## Cer 34:0;O2

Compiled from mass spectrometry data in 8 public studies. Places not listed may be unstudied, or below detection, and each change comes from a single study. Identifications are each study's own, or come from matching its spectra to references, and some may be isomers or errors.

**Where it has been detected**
  heart left ventricle (Homo sapiens) | 1 study
  esophageal squamous cell carcinoma cells (Homo sapiens) | 1 study
  brain organoids (Homo sapiens) | 1 study
  monocyte-derived macrophages (Homo sapiens with Mycobacterium tuberculosis) | 1 study
  heart (Mus musculus) | 1 study
  CD8-positive T cells (Mus musculus) | 1 study
  brown adipose tissue (Mus musculus) | 1 study

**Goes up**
  HSV-1 infection (18 h) vs mock [GM-CSF bone marrow-derived dendritic cells from C57BL/6J mice]: 1.8x (n=5)
  12 h activation vs naive (0 h) [splenic CD8+ T cells from 8-week-old C57BL/6J mice, cultured in vitro]: 2.1x (n=3)
  24 h activation vs naive (0 h) [splenic CD8+ T cells from 8-week-old C57BL/6J mice, cultured in vitro]: 5.6x (n=3)
  48 h activation vs naive (0 h) [splenic CD8+ T cells from 8-week-old C57BL/6J mice, cultured in vitro]: 14x (n=3)
  96 h after activation vs naive (0 h) [splenic CD8+ T cells from 8-week-old C57BL/6J mice, cultured in vitro]: 8.6x (n=3)

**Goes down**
  Taz knockout vs wild type, both on control chow [heart of mice]: 2.9x (n=6)